Title: Annotated phenolic metabolites in dried leaves of Eremanthus capitatus

Leaves of Eremanthus capitatus, a Brazilian shrub of the tribe Vernonieae in the daisy family (Asteraceae), were air-dried, extracted with aqueous ethanol and defatted with hexane. The extract was profiled by liquid chromatography with high-resolution Orbitrap mass spectrometry within a screen for plant inhibitors of Leishmania major dihydroorotate dehydrogenase, an enzyme of pyrimidine synthesis in the parasite. Names come from matching against an in-house Asteraceae compound library and are mostly tentative.

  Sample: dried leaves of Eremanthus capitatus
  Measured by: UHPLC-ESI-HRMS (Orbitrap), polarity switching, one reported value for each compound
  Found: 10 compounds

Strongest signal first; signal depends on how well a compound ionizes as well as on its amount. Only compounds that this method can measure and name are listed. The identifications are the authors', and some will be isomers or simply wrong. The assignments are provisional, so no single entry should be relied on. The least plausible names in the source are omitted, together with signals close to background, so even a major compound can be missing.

3,5-Dicaffeoylquinic acid; Quinic acid; 1,5-Dicaffeoylquinic acid; Naringenin; Hispidulin; Luteolin; Isorhamnetin; 5-O-Feruloylquinic acid; Spiraeoside; 5-Caffeoylquinic acid.

Dicaffeoylquinic acids lead the list; these positional isomers share one mass, so which caffeoyl positions are present is tentative. Quinic acid and several flavonoid aglycones come next, among them naringenin, the methoxylated flavone hispidulin and luteolin.